Lipids detected in mouse testis by negative-mode reversed-phase LC-MS/MS

Testes from 8-week-old male C57BL/6J mice were extracted with a single-phase methanol/chloroform solvent. The extracts were profiled by reversed-phase liquid chromatography with collision-induced dissociation tandem mass spectrometry in negative ion mode. Spermatogenic cells are known to contain unusual very-long-chain polyunsaturated fatty acids.

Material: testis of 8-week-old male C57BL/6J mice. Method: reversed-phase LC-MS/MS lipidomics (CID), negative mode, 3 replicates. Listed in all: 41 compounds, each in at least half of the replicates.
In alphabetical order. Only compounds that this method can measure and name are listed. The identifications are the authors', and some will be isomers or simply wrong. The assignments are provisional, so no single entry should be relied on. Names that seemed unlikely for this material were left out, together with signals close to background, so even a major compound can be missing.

AMP; CL 18:1_18:1_18:1_18:1; FA 22:5; FA 24:4; FA 24:5; FA 28:5; FA 28:6; FA 30:5; FA 30:6; IMP; LPC 22:5; LPE 22:5; LPE O-16:0; LPI 18:0; PC 16:0_22:5; PC 18:0_20:3; PC 18:0_22:5; PC O-16:0_16:0; PC O-16:0_18:1.
PC O-16:0_22:6; PE 16:0_18:1; PE 16:0_20:4; PE 16:0_22:5; PE 18:0_20:3; PE 18:0_22:5; PE 18:1_20:4; PE 18:1_22:4; PE 18:1_22:5; PE O-16:0_16:0; PE O-16:0_18:1; PE O-18:1_22:6; PE O-18:2_18:1; PE P-18:0_22:4; PE P-18:0_22:5; PE P-18:0_22:6; PI 16:0_16:0; PI 16:0_18:0; PS 16:0_20:4.
PS 16:0_22:5; SM 18:1;O2/16:0; UDP-glucose.

Free very-long-chain polyunsaturated fatty acids with 28 and 30 carbons (FA 28:5, 28:6, 30:5, 30:6) are detected, a known feature of germ cells. Phospholipids with docosapentaenoyl (22:5) chains recur, consistent with the n-6 22:5 enrichment of testis.